Title: Metabolites identified in human stool from calcium oxalate stone formers and controls by negative-mode LC-MS

Stool was collected from adults with recurrent or first-episode calcium oxalate kidney stones and from age- and sex-matched adults without stones. Methanol extracts were profiled by untargeted reverse-phase LC-MS, and the compounds named here were detected across all groups together. Stool metabolites come from the host, from gut microbes and from diet and drugs, so the list mixes all three.

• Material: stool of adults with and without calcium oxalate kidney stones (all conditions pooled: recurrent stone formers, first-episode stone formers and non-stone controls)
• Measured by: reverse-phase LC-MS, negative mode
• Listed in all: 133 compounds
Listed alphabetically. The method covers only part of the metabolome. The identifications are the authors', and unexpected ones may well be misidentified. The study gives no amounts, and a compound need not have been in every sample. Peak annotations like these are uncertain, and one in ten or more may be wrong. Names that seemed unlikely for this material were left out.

• 1,7-Dimethyluric acid
• 1-Methyluric acid
• 12alpha-Hydroxy-3-oxo-5beta-cholanoic acid
• 13-HODE
• 2-Hydroxy-3-methylbutyric acid
• 2-Hydroxyadipic acid
• 2-Hydroxybutyric acid
• 2-Hydroxyglutaric acid
• 2-Hydroxyisocaproic acid
• 2-Oxoadipic acid
• 3-(3-Hydroxyphenyl)propanoic acid
• 3-Hydroxy-3-methylglutaric acid
• 3-Hydroxymyristic acid
• 3-Oxocholic acid
• 4-Pyridoxic acid
• 5-Methylthioribose
• 7-Ketolithocholic acid
• 9,10,13-TriHOME
• 9,10-DiHOME
• 9,10-Dihydroxystearic acid
• Acetaminophen cysteine
• Adipic acid
• Ala-Gln
• Ala-Glu
• Ala-Ser
• Ala-Trp
• Arachidonic acid
• Arg-Ala
• Asn-Gly
• Asn-Val
• Aspartic acid
• Azelaic acid
• Bilirubin
• Chenodeoxycholic acid
• Cholic acid
• cis-Aconitic acid
• Cyclo(Leu-Phe)
• Cyclo(Leu-Pro)
• Deoxyguanosine
• Deoxyinosine
• Deoxyuridine
• Dihomo-gamma-linolenic acid
• Dihydrocaffeic acid
• Dihydrouridine
• Dodecanedioic acid
• Enterodiol
• Enterolactone
• EPA
• FA 22:4
• FA 22:5
• FA 22:6
• Gln-Tyr
• Glu-Gly
• Gluconic acid
• Glucuronic acid
• Glutamic acid
• Glutaric acid
• Gly-Phe
• Gly-Tyr
• Glycerophosphoethanolamine
• Glycerophosphoglycerol
• Glycerophosphoinositol
• Glycochenodeoxycholic acid
• Glycocholic acid
• Glycolithocholic acid
• Guanosine
• Heptadecanoic acid
• Hesperetin
• Hexadecanedioic acid
• Histidine
• Hypoxanthine
• Indolelactic acid
• Indoxyl sulfate
• Inosine
• Isolithocholic acid
• Ketoleucine
• Leu-Trp
• Lithocholic acid 3-sulfate
• LPC 18:2
• LPE 16:1
• LPE 18:0
• LPE 18:2
• LPE 20:4
• LPG 16:0
• LPG 18:0
• LPG 18:1
• LPI 16:0
• LPI 18:1
• LPI 18:2
• Lys-Thr
• Lys-Trp
• Lys-Tyr
• Lys-Val
• Malic acid
• Mannitol
• Methylsuccinic acid
• MG 18:1
• Myristic acid
• N-Acetylaspartic acid
• N-Acetylglutamic acid
• N-Acetylleucine
• N-Acetylmethionine
• N-Acetylneuraminic acid
• N-Acetylphenylalanine
• N-Acetylvaline
• N6-Acetyllysine
• Nicotinic acid
• Ornithine
• p-Cresol sulfate
• Palmitoleic acid
• Phe-His
• Phe-Tyr
• Phe-Val
• Phenol sulfate
• Phenylacetylglutamine
• Pro-Met
• Pseudouridine
• Pyroglutamic acid
• Quinic acid
• Sebacic acid
• Suberic acid
• Taurine
• Tyr-Ala
• Tyr-Pro
• Uric acid
• Uridine
• Urobilin
• Urolithin A
• Val-Asn
• Val-Asp
• Val-Tyr
• Xanthine
• Xanthosine

The list has many microbial and diet-derived products, including secondary bile acids such as lithocholic acid 3-sulfate and 7-ketolithocholic acid, lignan and ellagitannin metabolites (enterolactone, enterodiol, urolithin A), and the protein-fermentation products indoxyl sulfate and p-cresol sulfate. It also includes methylxanthine breakdown products such as 1,7-dimethyluric acid and 1-methyluric acid, along with xanthine and uric acid. Names come from untargeted annotation, so isomers such as the bile acids and dipeptides may not be told apart reliably.